# N-Acetylhexosamine 1-phosphate

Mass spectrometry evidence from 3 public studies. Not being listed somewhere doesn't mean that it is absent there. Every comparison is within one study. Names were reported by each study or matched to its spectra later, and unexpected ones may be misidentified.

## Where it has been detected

- fruiting body (Auricularia heimuer) — 1 study
- cultured cells (Helicobacter pylori) — 1 study
- cultured cells (Streptomyces coelicolor) — 1 study